**Metabolite changes between initiation and expansion in Dioscorea polystachya bulbils, positive-mode LC-MS**

Chinese yam bulbils are aerial storage tubers that begin as small initials and then enlarge rapidly. Field-grown Tiegun yam bulbils at expansion (115 days after planting) were compared with bulbils at initiation (70 days) by untargeted reversed-phase LC-MS in positive ion mode.

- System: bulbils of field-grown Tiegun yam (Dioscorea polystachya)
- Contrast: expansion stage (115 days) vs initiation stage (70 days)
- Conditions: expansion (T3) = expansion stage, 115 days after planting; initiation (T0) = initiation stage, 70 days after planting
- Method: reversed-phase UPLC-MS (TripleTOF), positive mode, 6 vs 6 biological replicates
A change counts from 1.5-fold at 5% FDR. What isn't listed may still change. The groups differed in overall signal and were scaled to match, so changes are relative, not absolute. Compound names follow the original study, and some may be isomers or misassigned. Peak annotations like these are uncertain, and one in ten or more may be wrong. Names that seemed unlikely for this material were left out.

Of 88 compounds compared, 13 were higher and 34 lower in “expansion (T3)” than in “initiation (T0)”.

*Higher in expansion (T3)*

| name | factor | replicates agreeing |
| --- | --- | --- |
| Batatasin I | 18x | 6/6 |
| LPC 18:1 | 7.8x | 6/6 |
| LPE 18:1 | 5.3x | 6/6 |
| Pipecolic acid | 4.4x | 6/6 |
| Pyroglutamic acid | 3.6x | 6/6 |
| Jasmonic acid | 2.8x | 6/6 |
| Citric acid | 2.5x | 6/6 |
| LPC 18:2 | 2.3x | 6/6 |
| Arginine | 2.3x | 6/6 |
| Hypoxanthine | 2.3x | 6/6 |
| LPE 18:2 | 2x | 6/6 |
| Trigonelline | 1.9x | 6/6 |
| Aspartic acid | 1.7x | 6/6 |

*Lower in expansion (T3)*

| compound | factor | replicates agreeing |
| --- | --- | --- |
| His-Phe | 31x | 6/6 |
| Arg-Phe | 29x | 6/6 |
| Leu-Gly | 15x | 6/6 |
| Val-Trp | 13x | 6/6 |
| UMP | 11x | 6/6 |
| Trp-Glu | 8.6x | 6/6 |
| Glu-Tyr | 8.3x | 6/6 |
| Gln-Phe | 8.1x | 6/6 |
| AMP | 7.3x | 6/6 |
| Trp-Ser | 7.1x | 6/6 |
| Val-Gln | 6x | 6/6 |
| Val-Pro | 5.4x | 6/6 |
| Sinapic acid | 5.1x | 6/6 |
| Tyr-Glu | 4.4x | 6/6 |
| Ile-Pro | 4x | 6/6 |
| Catechin | 4x | 6/6 |
| Trp-Thr | 3.8x | 6/6 |
| Trp-Phe | 3.4x | 6/6 |
| Glu-Phe | 2.9x | 6/6 |
| Riboflavin | 2.9x | 6/6 |
| Ala-Leu | 2.3x | 6/6 |
| Ser-Leu | 2.3x | 6/6 |
| Asp-Ile | 2.2x | 6/6 |
| Trp-Ile | 2.1x | 6/6 |
| Syringic acid | 2x | 6/6 |
| Gly-Leu | 2x | 6/6 |
| Pheophorbide A | 1.9x | 6/6 |
| Dioscin | 1.8x | 6/6 |
| Val-Glu | 1.8x | 6/6 |
| Thr-Phe | 1.7x | 6/6 |
| Leu-Ala | 1.7x | 5/6 |
| Val-Val | 1.6x | 6/6 |
| Tyr-Ile | 1.6x | 6/6 |
| 4-Hydroxybenzoic acid | 1.5x | 6/6 |

Many dipeptides drop strongly at expansion, His-Phe and Arg-Phe by about 30-fold, along with the nucleotides UMP and AMP. Batatasin I rises 17.9x, and lysophospholipids such as LPC 18:1 and LPE 18:1 also increase. Comparisons are per tissue weight, and the overall metabolite signal is lower in expanding bulbils, so starch dilution may contribute to the decreases.